Title: Hexacosanol

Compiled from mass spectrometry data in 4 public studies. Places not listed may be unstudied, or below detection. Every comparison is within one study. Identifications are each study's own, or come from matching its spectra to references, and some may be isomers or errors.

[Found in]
* fruit (Panax ginseng)	1 study
* rhizosphere (microbial community)	1 study
* rhizosphere soil (microbial community)	1 study
* rhizosphere soil (microbial community with Glycine max)	1 study